Hexyl acetate

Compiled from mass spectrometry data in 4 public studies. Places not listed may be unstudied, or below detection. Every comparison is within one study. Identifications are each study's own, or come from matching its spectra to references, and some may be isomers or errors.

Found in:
- wine (Vitis vinifera with Saccharomyces cerevisiae)	2 studies
- fruit (Cucumis melo)	1 study
- wine (Vitis vinifera with Saccharomyces cerevisiae with Torulaspora delbrueckii with Lachancea thermotolerans with Pichia kluyveri with Metschnikowia pulcherrima with Starmerella bacillaris with Kazachstania aerobia)	1 study